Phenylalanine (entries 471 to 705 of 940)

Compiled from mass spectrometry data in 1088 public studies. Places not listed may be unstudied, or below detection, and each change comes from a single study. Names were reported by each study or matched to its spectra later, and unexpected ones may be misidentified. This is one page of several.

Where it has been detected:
- gonadal white adipose tissue (Mus musculus): 1 study
- induced renal tubular epithelial cells (Mus musculus): 1 study
- mIMCD-3 cells (Mus musculus): 1 study
- uterus (Mus musculus): 1 study
- peritoneal macrophages (Mus musculus): 1 study
- renal cortex (Mus musculus): 1 study
- renal medulla (Mus musculus): 1 study
- macrophages (Mus musculus): 1 study
- striatum (Mus musculus): 1 study
- articular cartilage (Mus musculus): 1 study
- bone marrow stromal cells (Mus musculus): 1 study
- bone marrow monocytes (Mus musculus): 1 study
- Hoxb8-ER immortalized myeloid progenitors (Mus musculus): 1 study
- cultured cells (Mycobacterium tuberculosis): 1 study
- cultured cells (Mycolicibacterium smegmatis): 1 study
- post-larva (Mytilus edulis): 1 study
- leaf (Nicotiana tabacum with Bacillus velezensis): 1 study
- leaf (Nicotiana tabacum with Enterobacter hormaechei): 1 study
- root (Nicotiana tabacum): 1 study
- cultured cells (Nostoc sp.): 1 study
- head kidney monocytes/macrophages (Oreochromis niloticus): 1 study
- blood serum (Oreochromis niloticus): 1 study
- aortic valve (Oryctolagus cuniculus): 1 study
- blood plasma (Oryctolagus cuniculus): 1 study
- longissimus dorsi muscle (Oryctolagus cuniculus): 1 study
- abdominal aorta (Oryctolagus cuniculus): 1 study
- leaf sheath (Oryza sativa): 1 study
- seedling (Oryza sativa): 1 study
- blood plasma (Ovis aries): 1 study
- colonic contents (Ovis aries): 1 study
- feces (Ovis aries): 1 study
- rumen contents (Ovis aries): 1 study
- milk (Ovis aries): 1 study
- root (Paeonia lactiflora): 1 study
- fruit (Panax ginseng): 1 study
- root (Panicum virgatum with Laccaria bicolor): 1 study
- feces (Panthera tigris altaica): 1 study
- rhizome (Paris polyphylla): 1 study
- gill (Penaeus vannamei): 1 study
- hepatopancreas (Penaeus vannamei): 1 study
- mycelium (Penicillium italicum): 1 study
- leaf (Piper sarmentosum): 1 study
- flower (Piper sarmentosum): 1 study
- fruit (Piper sarmentosum): 1 study
- root (Piper sarmentosum): 1 study
- stem (Piper sarmentosum): 1 study
- leaf (Pisum sativum): 1 study
- hemolymph (Plagiodera versicolora): 1 study
- fruiting body (Pleurotus geesteranus): 1 study
- leaf (Polygonatum kingianum): 1 study
- phloem (Populus tremula): 1 study
- cambium (Populus tremula): 1 study
- expanding xylem (Populus tremula): 1 study
- mature xylem (Populus tremula): 1 study
- root (Populus trichocarpa): 1 study
- cultured cells (Proteus mirabilis): 1 study
- root (Prunus mume with Prunus persica): 1 study
- root (Prunus mume): 1 study
- stem (Prunus mume): 1 study
- stem (Prunus mume with Prunus persica): 1 study
- cultured cells (Prymnesium polylepis): 1 study
- cultured cells (Prymnesium sp.): 1 study
- cultured cells (Pseudo-nitzschia multistriata): 1 study
- cultured cells (Pseudomonas aeruginosa): 1 study
- cultured cells (Pseudomonas protegens): 1 study
- cultured cells (Pseudomonas umsongensis): 1 study
- cultured cells (Raphidocelis subcapitata): 1 study
- brain (Rattus norvegicus): 1 study
- colon (Rattus norvegicus): 1 study
- lung (Rattus norvegicus): 1 study
- myocardium (Rattus norvegicus): 1 study
- trigeminal nucleus caudalis (Rattus norvegicus): 1 study
- urine (Rattus norvegicus): 1 study
- left ventricle (Rattus norvegicus): 1 study
- INS-1 cells (Rattus norvegicus): 1 study
- hepatocytes (Rattus norvegicus): 1 study
- CTX TNA2 cells (Rattus norvegicus): 1 study
- inguinal white adipose tissue (Rattus norvegicus): 1 study
- NRK-49F cells (Rattus norvegicus): 1 study
- striatum (Rattus norvegicus): 1 study
- feces (Rhinolophus ferrumequinum): 1 study
- callus (Rhododendron bailiense): 1 study
- berry (Ribes nigrum): 1 study
- cultured cells (Roseovarius nubinhibens): 1 study
- cultured cells (Ruegeria pomeroyi): 1 study
- bark (Salix integra): 1 study
- bark (Salix miyabeana): 1 study
- flower (Salix songarica): 1 study
- leaf (Salix songarica): 1 study
- bark (Salix × jiangsuensis): 1 study
- gill (Scapharca subcrenata): 1 study
- shoot (Secale cereale): 1 study
- intestine (Seriola dumerili): 1 study
- liver (Silurus meridionalis): 1 study
- intestinal contents (Siniperca chuatsi): 1 study
- cultured cells (Skeletonema marinoi): 1 study
- root tip (Solanum lycopersicum): 1 study
- fruit (Solanum lycopersicum): 1 study
- ovary (Solanum lycopersicum): 1 study
- shoot (Solanum tuberosum): 1 study
- leaf (Solanum tuberosum with Phytophthora infestans): 1 study
- seed (Sorghum bicolor): 1 study
- cultured cells (Streptococcus pyogenes): 1 study
- cultured cells (Streptomyces clavuligerus): 1 study
- cultured cells (Streptomyces virginiae): 1 study
- embryo (Strongylocentrotus purpuratus): 1 study
- immature Sertoli cells (Sus scrofa): 1 study
- oocytes (Sus scrofa): 1 study
- colon contents (Sus scrofa): 1 study
- biceps femoris muscle (Sus scrofa): 1 study
- cecal content (Sus scrofa): 1 study
- endometrium (Sus scrofa): 1 study
- jejunum (Sus scrofa): 1 study
- placenta (Sus scrofa): 1 study
- liver (Sus scrofa): 1 study
- longissimus dorsi muscle (Sus scrofa): 1 study
- milk (Sus scrofa): 1 study
- ileum (Sus scrofa): 1 study
- Sertoli cells (Sus scrofa): 1 study
- jejunal contents (Sus scrofa): 1 study
- cultured cells (Synechococcus sp.): 1 study
- pupa (Telenomus remus): 1 study
- cultured cells (Thalassiosira sp.): 1 study
- larva (Thitarodes xiaojinensis): 1 study
- larva (Thitarodes xiaojinensis with Ophiocordyceps sinensis): 1 study
- feces (Trachemys scripta elegans): 1 study
- fruiting body (Tremella fuciformis): 1 study
- spike (Triticum aestivum): 1 study
- ear (Triticum aestivum): 1 study
- anther (Triticum aestivum with Fusarium graminearum): 1 study
- grain (Triticum aestivum): 1 study
- leaf (Triticum aestivum): 1 study
- leaf (Triticum aestivum with Zymoseptoria tritici): 1 study
- grain (Triticum turgidum): 1 study
- epimastigotes (Trypanosoma cruzi): 1 study
- seminal plasma (Tursiops truncatus): 1 study
- leaf (Undaria pinnatifida): 1 study
- mycelium (Verticillium dahliae): 1 study
- cultured cells (Vibrio harveyi): 1 study
- seed (Vicia faba): 1 study
- flower (Vitex negundo): 1 study
- stem (Vitex negundo): 1 study
- leaf (Vitex negundo): 1 study
- grape must (Vitis vinifera with Saccharomyces cerevisiae): 1 study
- cane (Vitis vinifera): 1 study
- leaf (Zea mays): 1 study
- soil (microbial community): 1 study
- rhizosphere soil (microbial community with Toona sinensis): 1 study
- rhizosphere soil (microbial community with Vernicia fordii): 1 study
- rhizosphere soil (microbial community with Cornus wilsoniana): 1 study
- rhizosphere soil (microbial community): 1 study
- salt marsh sediment (microbial community): 1 study
- grassland soil (microbial community): 1 study
- pasture forage (microbial community): 1 study
- rhizosphere soil (microbial community with Nicotiana tabacum with Glycine max): 1 study
- compost (microbial community): 1 study
- aerobic granular sludge (microbial community): 1 study
- soil (microbial community with Glycine max): 1 study
- cultured cells (microbial community): 1 study
- enrichment culture (microbial community): 1 study
- hindgut (microbial community with Apis mellifera): 1 study
- facial skin (microbial community with Mus musculus): 1 study
- rhizosphere soil (microbial community with Solanum lycopersicum): 1 study
- rhizosphere soil (microbial community with Solanum lycopersicum with Ralstonia solanacearum): 1 study
- rhizosphere soil (microbial community with Zea mays): 1 study
- anaerobic microcosm (microbial community): 1 study
- rhizosphere soil (microbial community with Carthamus tinctorius): 1 study
- agricultural soil (microbial community): 1 study
- compost (microbial community with Agaricus bisporus): 1 study
- fermented vegetable (microbial community with Brassica napus with Allium chrysanthum): 1 study
- kefir (microbial community with Bos taurus): 1 study
- hot spring microbial mat (microbial community): 1 study
- supragingival dental plaque (microbial community with Homo sapiens): 1 study
- stinky tofu brine (microbial community with Glycine max): 1 study
- coastal seawater (microbial community): 1 study
- lake water (microbial community): 1 study
- rhizosphere soil (microbial community with Arachis hypogaea): 1 study
- rhizosphere soil (microbial community with Glycine max): 1 study

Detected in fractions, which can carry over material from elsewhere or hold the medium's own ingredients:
- cultured cells, culture medium (Enterococcus faecalis): 2 studies
- cultured cells, culture medium (Enterococcus faecium): 2 studies
- cultured cells, culture medium (Escherichia coli): 2 studies
- cultured cells, culture medium (Saccharomyces cerevisiae): 2 studies
- seawater, dissolved fraction (microbial community): 2 studies
- coral reef seawater, dissolved fraction (microbial community): 2 studies
- coral reef seawater, dissolved organic matter (microbial community): 2 studies
- third-stage larva, culture medium (Anisakis pegreffii): 1 study
- leaf surface, surface wash (Arabidopsis thaliana): 1 study
- cultured cells, culture medium (Aspergillus fumigatus): 1 study
- cultured cells, extracellular vesicles (Bacillus subtilis): 1 study
- cultured cells, culture medium (Bacillus subtilis): 1 study
- cultured cells, culture medium (Bifidobacterium longum): 1 study
- root apoplastic fluid, culture medium (Brassica rapa with Pseudomonas sp.): 1 study
- root exudates (Brassica rapa): 1 study
- duodenum, mucus (Camelus bactrianus): 1 study
- jejunum, mucus (Camelus bactrianus): 1 study
- ileum, mucus (Camelus bactrianus): 1 study
- cultured cells, culture medium (Coscinodiscus radiatus with Mameliella sp. CS4): 1 study
- cultured cells, extracellular vesicles (Coscinodiscus radiatus): 1 study
- flower, culture medium (Dendrobium officinale): 1 study
- culture medium (Enterobacter ludwigii): 1 study
- leaf, nanovesicles (Eruca vesicaria subsp. sativa): 1 study
- cultured cells, outer membrane vesicles (Escherichia coli): 1 study
- culture medium (Escherichia coli): 1 study
- cell lysate, cell extract (Escherichia coli): 1 study
- seawater, dissolved metabolites (Gorgonia ventalina): 1 study
- root exudate (Haloxylon ammodendron): 1 study
- fruit, extracellular vesicles (Hippophae rhamnoides): 1 study
- PANC-1 cells, culture medium (Homo sapiens): 1 study
- urine, extracellular vesicles (Homo sapiens): 1 study
- blastocyst, culture medium (Homo sapiens): 1 study
- glioblastoma stem cells, culture medium (Homo sapiens): 1 study
- glioblastoma stem cells, culture medium (Homo sapiens with Rattus norvegicus): 1 study
- adipocytes, culture medium (Homo sapiens): 1 study
- gastric cancer organoids, culture medium (Homo sapiens): 1 study
- Caco-2 cells, culture medium (Homo sapiens): 1 study
- HepG2 cells, culture medium (Homo sapiens): 1 study
- HCE-T cells, culture medium (Homo sapiens): 1 study
- red blood cells, erythrocytes (Homo sapiens): 1 study
- HepaRG cells, culture medium (Homo sapiens): 1 study
- hepatocytes, culture medium (Homo sapiens): 1 study
- leaf, apoplast (Hordeum vulgare): 1 study
- leaf, apoplast (Hordeum vulgare with Xanthomonas translucens): 1 study
- cultured cells, culture medium (Klebsiella aerogenes): 1 study
- cultured cells, culture medium (Lacticaseibacillus rhamnosus): 1 study
- cultured cells, culture medium (Lactiplantibacillus plantarum): 1 study
- cultured cells, outer membrane vesicles (Lactococcus lactis): 1 study
- leaf surface, surface exudates (Lactuca sativa with Escherichia coli): 1 study
- cultured cells, culture medium (Limosilactobacillus fermentum): 1 study
- bone marrow, blood plasma (Macaca mulatta with Plasmodium knowlesi): 1 study
- cultured cells, culture medium (Marinobacter adhaerens): 1 study
- cultured cells, culture medium (Micromonas pusilla): 1 study
- cultured cells, culture medium (Morganella morganii): 1 study
- proximal colon, mucus (Mus musculus): 1 study
- mid colon, mucus (Mus musculus): 1 study
- MSIE cells, culture medium (Mus musculus): 1 study